== SM 18:2;O2/16:0 ==

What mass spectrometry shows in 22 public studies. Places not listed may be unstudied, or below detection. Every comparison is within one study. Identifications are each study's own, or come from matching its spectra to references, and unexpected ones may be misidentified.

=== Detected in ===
blood plasma (Homo sapiens) — 8 studies
blood serum (Homo sapiens) — 5 studies
liver (Mus musculus) — 2 studies
blood plasma (Capra hircus) — 1 study
blood serum (Capra hircus) — 1 study
peripheral blood mononuclear cells (Homo sapiens) — 1 study
blood (Homo sapiens) — 1 study
urine (Homo sapiens) — 1 study
colon (Mus musculus) — 1 study
milk (Mus musculus) — 1 study
kidney (Mus musculus) — 1 study
bone marrow-derived megakaryocytes (Mus musculus) — 1 study

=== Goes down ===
ischemia-reperfusion injury (45 days) vs uninjured, aged mice, in kidneys of male C57BL/6J mice: 1.7x (n=3)